## PC 18:1_20:1

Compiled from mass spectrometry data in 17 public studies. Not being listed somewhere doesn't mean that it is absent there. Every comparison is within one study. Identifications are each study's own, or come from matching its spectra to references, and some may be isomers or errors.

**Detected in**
- seed (Arabidopsis thaliana)	1 study
- HCT116 cells (Homo sapiens)	1 study
- blood (Homo sapiens)	1 study
- blood plasma (Homo sapiens)	1 study
- HEK293T cells (Homo sapiens)	1 study
- iPSC-derived brain organoids (Homo sapiens)	1 study
- breast cancer xenograft (Homo sapiens with Mus musculus)	1 study
- breast cancer xenograft (Homo sapiens with Mus musculus with Gallus gallus)	1 study
- SH-SY5Y cells (Homo sapiens)	1 study
- corpus callosum (Homo sapiens)	1 study
- breast cancer cell lines (Homo sapiens)	1 study
- striatum (Mus musculus)	1 study
- skin wound (Mus musculus)	1 study
- milk (Mus musculus)	1 study
- brain (Mus musculus)	1 study
- retina (Mus musculus)	1 study
- backfat (Sus scrofa)	1 study

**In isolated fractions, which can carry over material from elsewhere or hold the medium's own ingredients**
- brain, synaptic junctions (Mus musculus)	1 study

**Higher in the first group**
- MERS-CoV infection (24 h) vs mock — human Calu-3 lung adenocarcinoma cells — 4.1x (n=4)
- Rhein hydrogel vs vehicle — biofilm-infected diabetic skin wound tissue of C57BL/6J mice — 1.7x (n=3)

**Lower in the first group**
- 30% DDGS diet vs control diet — backfat of finishing pigs — 1.8x (n=6)
- AM580 vs untreated, both MERS-CoV infected (24 h) — human Calu-3 lung adenocarcinoma cells — 3.6x (n=4)